== Leaf metabolites in the Arabidopsis med25 Mediator mutant versus wild type 72 h after Pseudomonas syringae infection ==

MED25 is a Mediator subunit that links several transcription factors, notably those of jasmonate signalling, to RNA polymerase II. In this study med25 plants were more resistant than wild type to Pseudomonas syringae pv. tomato DC3000. Leaves of Col-0 and med25 T-DNA mutant plants were infiltrated with the bacterium, harvested 72 hours later and profiled by reverse-phase LC-MS in positive ion mode.

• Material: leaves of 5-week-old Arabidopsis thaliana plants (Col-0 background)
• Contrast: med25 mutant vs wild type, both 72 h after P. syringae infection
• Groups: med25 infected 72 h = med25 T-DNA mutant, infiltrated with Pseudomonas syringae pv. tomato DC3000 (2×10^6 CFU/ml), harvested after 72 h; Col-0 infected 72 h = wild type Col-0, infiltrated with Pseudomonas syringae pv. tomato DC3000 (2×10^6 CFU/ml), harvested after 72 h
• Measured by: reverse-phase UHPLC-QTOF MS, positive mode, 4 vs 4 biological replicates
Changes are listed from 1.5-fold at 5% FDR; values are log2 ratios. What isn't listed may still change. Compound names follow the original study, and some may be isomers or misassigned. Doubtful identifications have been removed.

Of 44 compounds tested, 4 were higher and 9 lower in “med25 infected 72 h” than in “Col-0 infected 72 h”.

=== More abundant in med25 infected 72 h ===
metabolite	log2_ratio
Arginine	+2.0
Citrulline	+1.9
Pipecolic acid	+0.8
Threonine	+0.7

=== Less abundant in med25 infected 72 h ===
name	log2_ratio
Hypoxanthine	-1.8
gamma-Glu-Leu	-1.2
Quercetin 3-[rhamnosyl-(1->2)-rhamnosyl-(1->6)-glucoside]	-0.9
Kaempferol 3-(2''-rhamnosylgalactoside) 7-rhamnoside	-0.8
Leucine	-0.8
Xanthine	-0.8
Kaempferitrin	-0.7
Phenylalanine	-0.7
Tyrosine	-0.7

Arginine and its precursor citrulline are markedly higher in infected med25 leaves. Phenylalanine, tyrosine, leucine, flavonol glycosides and the purine breakdown products xanthine and hypoxanthine are lower. For many of these compounds infected med25 leaves resemble uninfected plants, so the differences may partly reflect a weaker overall infection response in this resistant mutant.